Fecal anionic metabolites in DSS-colitic mice given a preventive D-lactate-free probiotic

All mice drank 2% dextran sulfate sodium for 5 days, then plain water for 5 days, which induces colitis. One group also received a daily gavage of a probiotic cocktail from the first day: Lactobacillus rhamnosus GG, Bifidobacterium lactis, B. breve and B. longum, strains that do not make D-lactate. D-lactate from gut bacteria can accumulate and cause acidosis. Feces were compared on day 10 by targeted negative-mode HILIC mass spectrometry.

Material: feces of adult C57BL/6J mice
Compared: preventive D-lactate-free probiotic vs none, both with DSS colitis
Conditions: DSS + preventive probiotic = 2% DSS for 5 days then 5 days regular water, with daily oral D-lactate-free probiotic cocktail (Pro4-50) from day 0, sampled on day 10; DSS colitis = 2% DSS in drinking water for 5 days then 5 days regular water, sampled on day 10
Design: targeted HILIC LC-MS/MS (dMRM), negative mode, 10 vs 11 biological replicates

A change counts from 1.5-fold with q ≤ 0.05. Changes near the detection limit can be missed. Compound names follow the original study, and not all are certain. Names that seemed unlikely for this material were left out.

Of 57 compounds tested, 13 were higher and 11 lower in “DSS + preventive probiotic” than in “DSS colitis”.

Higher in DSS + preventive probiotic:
FAD: 4.9×, 10/10 agree; Dihydrouracil: 4.8×, 10/10 agree; Hydroquinone: 4.5×, 9/10 agree; 3-Hydroxyphenylacetic acid: 4.5×, 10/10 agree; Suberic acid: 3.3×, 10/10 agree; Cysteic acid: 3.1×, 10/10 agree; Pyridoxal: 3×, 10/10 agree; dTMP: 2.4×, 10/10 agree; Pyridoxine: 2.4×, 10/10 agree; Uracil: 1.9×, 10/10 agree; Vanylglycol: 1.8×, 10/10 agree; Xanthine: 1.6×, 9/10 agree; Glyceric acid: 1.5×, 10/10 agree.

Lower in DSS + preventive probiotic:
Quinic acid: 17×, 10/10 agree; Gluconic acid: 4.7×, 10/10 agree; Lactic acid: 3.7×, 10/10 agree; Creatine: 2.7×, 10/10 agree; Hydroxyphenyllactic acid: 2.5×, 10/10 agree; Threonine: 2.2×, 10/10 agree; 2-Hydroxybutyric acid: 2.2×, 10/10 agree; N-Acetyltryptophan: 2.1×, 10/10 agree; N-Acetylleucine: 1.9×, 10/10 agree; 3-Hydroxybutyric acid: 1.8×, 10/10 agree; Aspartic acid: 1.5×, 9/10 agree.

Quinic, gluconic and lactic acids are lower with the probiotic, and FAD, hydroquinone, pyridoxal, pyridoxine and dTMP are higher. Mice given the probiotic resemble untreated controls, so much of this difference probably reflects milder colitis rather than direct products of the bacteria. Lactate is measured as total D plus L.